Title: Phe-Lys

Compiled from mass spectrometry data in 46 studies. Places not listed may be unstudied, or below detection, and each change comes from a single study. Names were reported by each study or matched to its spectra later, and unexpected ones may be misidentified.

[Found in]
- feces (Mus musculus); 5 studies
- feces (Homo sapiens); 3 studies
- saliva (Homo sapiens); 2 studies
- colon contents (Mus musculus); 2 studies
- cecal contents (Mus musculus); 2 studies
- intestinal contents (Acrossocheilus fasciatus); 1 study
- salivary gland (Aedes aegypti); 1 study
- cultured cells (Alexandrium pacificum); 1 study
- abdomen (Apis mellifera); 1 study
- hemolymph (Apis mellifera); 1 study
- fruiting body (Auricularia heimuer); 1 study
- whole larva (Bombyx mori); 1 study
- jejunal contents (Bos taurus); 1 study
- feces (Bos taurus); 1 study
- intestinal contents (Cyprinus carpio); 1 study
- cultured cells (Escherichia coli); 1 study
- cecal contents (Gallus gallus); 1 study
- jejunal contents (Gallus gallus); 1 study
- diabetic foot ulcer (Homo sapiens with Staphylococcus aureus); 1 study
- AGS cells (Homo sapiens); 1 study
- A549 cells (Homo sapiens); 1 study
- A549 cells (Homo sapiens with Alphainfluenzavirus influenzae); 1 study
- colorectum (Homo sapiens); 1 study
- cultured cells (Komagataella phaffii); 1 study
- intestinal contents (Micropterus salmoides); 1 study
- liver (Mus musculus); 1 study
- hepatocellular carcinoma (Mus musculus); 1 study
- feces (Mus musculus with Saccharomyces boulardii); 1 study
- intestinal contents (Mus musculus); 1 study
- intestinal contents (Mus musculus with Escherichia coli); 1 study
- bone marrow-derived macrophages (Mus musculus); 1 study
- longissimus dorsi muscle (Oryctolagus cuniculus); 1 study
- longissimus dorsi muscle (Ovis aries); 1 study
- cecal contents (Rattus norvegicus); 1 study
- feces (Rattus norvegicus); 1 study
- fermented mung bean sour liquid (microbial community with Vigna radiata); 1 study

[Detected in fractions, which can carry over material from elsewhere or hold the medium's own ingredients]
- cultured cells, culture medium (Bacillus sp. HC-1); 1 study
- cultured cells, culture medium (Enterococcus faecium); 1 study
- cultured cells, culture medium (Gordonia sp. HAEJ-1); 1 study
- cultured cells, culture medium (Lacticaseibacillus rhamnosus); 1 study
- cultured cells, culture medium (Leucobacter sp. HA-1 with Bacillus sp. HC-1); 1 study
- cultured cells, culture medium (Leucobacter sp. HA-1 with Gordonia sp. HAEJ-1); 1 study
- cultured cells, culture medium (Rhizopus microsporus); 1 study

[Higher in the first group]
- DSS-induced colitis vs healthy — feces of mice — 8.3x (n=9)
- 6 h vs 1 h of fermentation — mung bean sour liquid, a traditionally fermented food — 3.5x (n=6)
- 12 h vs 1 h of fermentation — mung bean sour liquid, a traditionally fermented food — 11x (n=6)
- 24 h vs 1 h of fermentation — mung bean sour liquid, a traditionally fermented food — 16x (n=6)

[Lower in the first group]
- intestinal Muc2 knockout vs wild type, both with cerulein-induced acute pancreatitis — cecal contents of mice — 2.4x (n=5)
- Hypsizygus marmoreus vs none, both on a high-fat diet — feces of mice — 3.4x (n=5)